4-Ethylphenyl sulfate

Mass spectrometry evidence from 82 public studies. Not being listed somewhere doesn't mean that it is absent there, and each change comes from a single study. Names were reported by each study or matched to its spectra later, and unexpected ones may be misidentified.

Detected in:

- blood plasma (Homo sapiens)	20 studies
- blood serum (Mus musculus)	19 studies
- blood serum (Homo sapiens)	10 studies
- urine (Homo sapiens)	4 studies
- feces (Mus musculus)	4 studies
- blood serum (Rattus norvegicus)	4 studies
- blood plasma (Mus musculus)	2 studies
- feces (Rattus norvegicus)	2 studies
- blood serum (Sus scrofa)	2 studies
- blood serum (Bos taurus)	1 study
- milk (Bos taurus)	1 study
- blood plasma (Capra hircus)	1 study
- blood serum (Capra hircus)	1 study
- blood serum (Felis catus)	1 study
- colostrum (Homo sapiens)	1 study
- vitreous humor (Homo sapiens)	1 study
- skin (Homo sapiens)	1 study
- patient-derived xenograft tumor (Homo sapiens with Mus musculus)	1 study
- gastrocnemius muscle (Mus musculus)	1 study
- liver (Mus musculus)	1 study
- placenta (Mus musculus)	1 study
- fetal serum (Mus musculus)	1 study
- quadriceps muscle (Mus musculus)	1 study
- blood serum (Ovis aries)	1 study
- cecal content (Rattus norvegicus)	1 study
- blood plasma (Sus scrofa)	1 study
- heart (Sus scrofa)	1 study

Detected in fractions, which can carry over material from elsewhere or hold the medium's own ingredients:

- urine, extracellular vesicles (Homo sapiens)	1 study

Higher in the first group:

- fasting blood plasma of adults in an inpatient feeding trial; ultra-processed diet vs unprocessed diet (2 weeks each, crossover): 3.8× (n=20)
- blood serum of adult male C57BL/6J mice; high-fat diet vs standard diet, wild type: 120× (n=4)
- blood serum of adult male C57BL/6J mice; high-fat diet vs standard diet, NQO1 transgenic: 34× (n=5)
- blood serum of 7-week-old female C57BL/6 mice; Charles River (hyperparasitemia-susceptible) vs Jackson (resistant) vendor mice: 34× (n=6)
- blood serum of 7-week-old female C57BL/6 mice; Envigo (hyperparasitemia-susceptible) vs Jackson (resistant) vendor mice: 6× (n=6)
- liver of adult male C57BL/6J mice; high-fat diet vs standard diet, wild type: quantified only in WT high-fat diet (n=5)
- liver of adult male C57BL/6J mice; high-fat diet vs standard diet, NQO1 transgenic: quantified only in NQO1-Tg high-fat diet (n=5)
- skeletal muscle of adult male C57BL/6J mice; high-fat diet vs standard diet, wild type: quantified only in WT high-fat diet (n=5)
- skeletal muscle of adult male C57BL/6J mice; high-fat diet vs standard diet, NQO1 transgenic: quantified only in NQO1-Tg high-fat diet (n=5)
- urine (spot and 24-h) of adults in an inpatient feeding trial; ultra-processed diet vs unprocessed diet (2 weeks each, crossover): 3.1× (n=20)

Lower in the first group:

- human EDTA blood plasma from adults in HLA-identical sibling stem cell transplant pairs; acute GVHD onset vs no GVHD (day 90), allogeneic stem cell transplant recipients: 3× (n=26)
- human EDTA blood plasma from adults in HLA-identical sibling stem cell transplant pairs; transplant recipients without GVHD (day 90) vs healthy sibling donors: 1.8× (n=30)
- human EDTA blood plasma from adults in HLA-identical sibling stem cell transplant pairs; transplant recipients at acute GVHD onset vs healthy sibling donors: 5.8× (n=26)
- serum of male C57BL/6 mice; intratracheal LPS (8 h) vs saline: 32× (n=5)
- serum of male Sprague-Dawley rats; nitroglycerin-induced migraine vs untreated: 2.4× (n=6)
- human blood serum; liver cirrhosis vs healthy: 8.8× (n=26)
- blood serum of 87-week-old female C57BL/6J mice; calorie restriction (fasted overnight) vs ad libitum feeding (not fasted): 6.7× (n=8)
- blood serum of 87-week-old female C57BL/6J mice; calorie restriction in two meals (fasted overnight) vs ad libitum feeding (not fasted): 4.2× (n=8)